== Intracellular metabolites of young Coscinodiscus radiatus cells grown in Marinobacter culture filtrate ==

Young cells of the marine diatom Coscinodiscus radiatus were largely freed of bacteria and grown for three days in a 0.2 µm filtrate of Marinobacter sp. CS1 culture. The filtrate is spent medium from a bacterium that, in this system, inhibits diatom growth and induces the release of extracellular vesicles. Cell pellets were extracted with methanol and profiled by reverse-phase LC-MS for a panel of annotated metabolites centred on the methionine cycle.

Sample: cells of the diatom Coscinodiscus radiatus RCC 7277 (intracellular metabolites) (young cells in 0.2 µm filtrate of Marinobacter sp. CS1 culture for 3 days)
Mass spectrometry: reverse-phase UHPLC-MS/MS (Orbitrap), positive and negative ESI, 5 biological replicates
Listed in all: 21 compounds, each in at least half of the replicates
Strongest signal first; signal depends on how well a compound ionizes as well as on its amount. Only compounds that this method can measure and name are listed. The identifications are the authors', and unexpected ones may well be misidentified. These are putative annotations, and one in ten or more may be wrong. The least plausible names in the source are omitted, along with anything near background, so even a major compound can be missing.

Dimethylsulfoniopropionate; Glutamic acid; Betaine; 2,3-Dihydroxypropane-1-sulfonic acid; Phenylalanine; Choline; Methionine; CAR 2:0; Arginine; Carnitine; 5'-Methylthioadenosine; Glutathione; Methionine sulfoxide; Adenosine; Spermidine; N6-Methyladenosine; S-Adenosylhomocysteine; Adenine; Ornithine.
Taurine; EPA.

DMSP dominates the ranking, followed by glutamate and betaine, which are common osmolytes and nitrogen metabolites in diatoms. Glutathione is among the compounds detected. Because the medium is bacterial spent medium, cells were exposed to altered nutrients as well as to any bacterial signals.